== TG 18:0_18:2_20:3 ==

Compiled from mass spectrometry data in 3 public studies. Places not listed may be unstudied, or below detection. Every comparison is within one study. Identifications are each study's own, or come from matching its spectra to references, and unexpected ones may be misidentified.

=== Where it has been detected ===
- skin wound (Mus musculus): 1 study
- blood plasma (Mus musculus): 1 study
- liver (Mus musculus): 1 study